**TG 16:2_18:2_18:3**

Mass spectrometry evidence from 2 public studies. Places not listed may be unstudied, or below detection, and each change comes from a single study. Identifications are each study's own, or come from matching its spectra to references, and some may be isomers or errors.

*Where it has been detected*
* kidney marrow (Danio rerio): 1 study
* liver (Mus musculus): 1 study
* testis (Mus musculus): 1 study